== PE 40:6 ==

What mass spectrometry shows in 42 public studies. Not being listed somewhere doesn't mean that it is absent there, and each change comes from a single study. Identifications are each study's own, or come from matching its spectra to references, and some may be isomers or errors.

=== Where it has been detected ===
* liver (Mus musculus)	4 studies
* blood serum (Homo sapiens)	3 studies
* heart (Mus musculus)	3 studies
* blood plasma (Homo sapiens)	2 studies
* young adult (Caenorhabditis elegans)	1 study
* adult (Caenorhabditis elegans)	1 study
* copepodite (Calanus helgolandicus with Calanus finmarchicus)	1 study
* CHO-K1 cells (Cricetulus griseus)	1 study
* blood plasma (Gadus morhua)	1 study
* iPSC-derived neural cells (Homo sapiens)	1 study
* skeletal muscle (Homo sapiens)	1 study
* iPSC-derived brain organoids (Homo sapiens)	1 study
* heart left ventricle (Homo sapiens)	1 study
* neuroblastoma PDX-derived organoid cells (Homo sapiens)	1 study
* breast milk (Homo sapiens)	1 study
* blood plasma (Homo sapiens with Plasmodium falciparum)	1 study
* brain organoids (Homo sapiens)	1 study
* OVCAR-8 cells (Homo sapiens)	1 study
* corpus callosum (Homo sapiens)	1 study
* sperm (Mus musculus)	1 study
* gastrocnemius muscle (Mus musculus)	1 study
* blood serum (Mus musculus)	1 study
* C2C12 cells (Mus musculus)	1 study
* hepatocytes (Mus musculus)	1 study
* inner ear (Mus musculus)	1 study
* brown adipose tissue (Mus musculus)	1 study
* cerebral cortex (Mus musculus)	1 study
* alveolar macrophages (Mus musculus)	1 study
* ovary (Mytilus edulis)	1 study
* testis (Mytilus edulis)	1 study
* longissimus dorsi muscle (Ovis aries)	1 study
* blood serum (Sus scrofa)	1 study
* ocean water column (microbial community)	1 study

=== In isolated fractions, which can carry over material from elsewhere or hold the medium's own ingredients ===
* liver, microsomes (Gadus morhua)	1 study
* BV-2 cells, culture medium (Mus musculus)	1 study
* hepatocytes, lipid droplets (Mus musculus)	1 study

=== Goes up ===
* serum of male C57BL/6 mice | intratracheal LPS (8 h) vs saline | 10-fold (n=5)
* upper jaw bone around the first molar extraction site of 10-week-old mice | lymphatic endothelial cell ablation (Lyve1-DTA) vs Lyve1-tdTomato control, both after tooth extraction | 2.2-fold (n=6)

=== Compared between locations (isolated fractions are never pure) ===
* Mytilus edulis | ovary vs testis | 4.6-fold lower (n=43)